**Small-molecule content of cisplatin-resistant A2780/DDP human ovarian cancer cells (negative-ion LC-MS)**

A2780/DDP is a cisplatin-resistant line derived from the A2780 human ovarian cancer cell line. Untreated cell pellets were extracted in cold methanol–water with repeated freeze–thaw cycles. The extracts were profiled by untargeted reversed-phase LC-MS in negative-ion mode, which favours acids, phosphorylated metabolites and free fatty acids.

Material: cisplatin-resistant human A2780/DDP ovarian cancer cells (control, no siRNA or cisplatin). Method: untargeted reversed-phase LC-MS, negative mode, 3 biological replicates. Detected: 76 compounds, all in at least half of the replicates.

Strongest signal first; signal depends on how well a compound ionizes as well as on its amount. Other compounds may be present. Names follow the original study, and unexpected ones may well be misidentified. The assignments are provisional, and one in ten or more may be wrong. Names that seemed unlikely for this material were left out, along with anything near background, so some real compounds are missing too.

{"Rank": 1, "Molecule": "Oleic acid"}
{"Rank": 2, "Molecule": "Phenylalanine"}
{"Rank": 3, "Molecule": "Lactic acid"}
{"Rank": 4, "Molecule": "FA 20:4"}
{"Rank": 5, "Molecule": "Malic acid"}
{"Rank": 6, "Molecule": "Pantothenic acid"}
{"Rank": 7, "Molecule": "Phosphate"}
{"Rank": 8, "Molecule": "Xanthine"}
{"Rank": 9, "Molecule": "Pyroglutamic acid"}
{"Rank": 10, "Molecule": "Docosahexaenoic acid"}
{"Rank": 11, "Molecule": "Stearic acid"}
{"Rank": 12, "Molecule": "FA 16:1"}
{"Rank": 13, "Molecule": "Myristic acid"}
{"Rank": 14, "Molecule": "Uridine"}
{"Rank": 15, "Molecule": "Pseudouridine"}
{"Rank": 16, "Molecule": "Isocitric acid"}
{"Rank": 17, "Molecule": "Citric acid"}
{"Rank": 18, "Molecule": "Tyrosine"}
{"Rank": 19, "Molecule": "3-Phosphoglyceric acid"}
{"Rank": 20, "Molecule": "Alanine"}
{"Rank": 21, "Molecule": "FA 20:2"}
{"Rank": 22, "Molecule": "LPE 18:0"}
{"Rank": 23, "Molecule": "Ribose 5-phosphate"}
{"Rank": 24, "Molecule": "Glyceric acid"}
{"Rank": 25, "Molecule": "LPE 16:0"}
{"Rank": 26, "Molecule": "N-Acetylglutamic acid"}
{"Rank": 27, "Molecule": "2-Hydroxyglutaric acid"}
{"Rank": 28, "Molecule": "Dihydroxyacetone phosphate"}
{"Rank": 29, "Molecule": "Pyrophosphate"}
{"Rank": 30, "Molecule": "Taurine"}
{"Rank": 31, "Molecule": "N-Acetylglucosamine"}
{"Rank": 32, "Molecule": "Phosphoenolpyruvic acid"}
{"Rank": 33, "Molecule": "Aspartic acid"}
{"Rank": 34, "Molecule": "Fructose 1,6-bisphosphate"}
{"Rank": 35, "Molecule": "Threonine"}
{"Rank": 36, "Molecule": "Glucose 6-phosphate"}
{"Rank": 37, "Molecule": "N-Acetylglucosamine 1-phosphate"}
{"Rank": 38, "Molecule": "N-Acetylalanine"}
{"Rank": 39, "Molecule": "LPI 18:0"}
{"Rank": 40, "Molecule": "Deoxycytidine"}
{"Rank": 41, "Molecule": "Thymidine"}
{"Rank": 42, "Molecule": "Orotic acid"}
{"Rank": 43, "Molecule": "LPE 18:2"}
{"Rank": 44, "Molecule": "Histidine"}
{"Rank": 45, "Molecule": "N-Acetylaspartic acid"}
{"Rank": 46, "Molecule": "Pyruvic acid"}
{"Rank": 47, "Molecule": "Serine"}
{"Rank": 48, "Molecule": "LPC 16:0"}
{"Rank": 49, "Molecule": "Xanthosine"}
{"Rank": 50, "Molecule": "Glutathione disulfide"}
{"Rank": 51, "Molecule": "LPS 18:1"}
{"Rank": 52, "Molecule": "Glycine"}
{"Rank": 53, "Molecule": "Ketoleucine"}
{"Rank": 54, "Molecule": "2-Aminoadipic acid"}
{"Rank": 55, "Molecule": "Glu-Val"}
{"Rank": 56, "Molecule": "Cholesterol sulfate"}
{"Rank": 57, "Molecule": "Biotin"}
{"Rank": 58, "Molecule": "Ornithine"}
{"Rank": 59, "Molecule": "NADH"}
{"Rank": 60, "Molecule": "3-Hydroxy-3-methylglutaric acid"}
{"Rank": 61, "Molecule": "Ala-Phe"}
{"Rank": 62, "Molecule": "CDP"}
{"Rank": 63, "Molecule": "Folinic acid"}
{"Rank": 64, "Molecule": "Aconitic acid"}
{"Rank": 65, "Molecule": "UDP-glucuronic acid"}
{"Rank": 66, "Molecule": "Gly-Leu"}
{"Rank": 67, "Molecule": "Deoxyguanosine"}
{"Rank": 68, "Molecule": "LPA 18:1"}
{"Rank": 69, "Molecule": "FAD"}
{"Rank": 70, "Molecule": "Deoxyuridine"}
{"Rank": 71, "Molecule": "Glu-Gly"}
{"Rank": 72, "Molecule": "Cystathionine"}
{"Rank": 73, "Molecule": "LPA 18:2"}
{"Rank": 74, "Molecule": "PG 16:0_18:1"}
{"Rank": 75, "Molecule": "Phosphoserine"}
{"Rank": 76, "Molecule": "FMN"}

Free fatty acids such as oleic acid, arachidonic-type FA 20:4 and docosahexaenoic acid are among the strongest signals, alongside lactate, malate and phenylalanine. Glycolytic intermediates including 3-phosphoglycerate, dihydroxyacetone phosphate, fructose 1,6-bisphosphate and phosphoenolpyruvate are also detected. Ionization efficiency differs widely between compounds, so signal rank is not a direct measure of relative amount.